Title: PS 18:2_18:2

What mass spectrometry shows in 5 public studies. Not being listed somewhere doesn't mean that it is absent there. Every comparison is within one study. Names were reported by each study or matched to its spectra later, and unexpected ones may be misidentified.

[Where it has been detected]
* cultured cells (Candida albicans) | 2 studies
* mycelium (Fusarium oxysporum) | 1 study
* larva (Tenebrio molitor) | 1 study

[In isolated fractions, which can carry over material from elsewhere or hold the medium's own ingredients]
* flight muscle, mitochondria (Drosophila melanogaster) | 1 study

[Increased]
* muscle PSS overexpression vs driver control [mitochondria isolated from flight muscle of adult Drosophila melanogaster (5 days post-eclosion)]: 2.4× (n=3)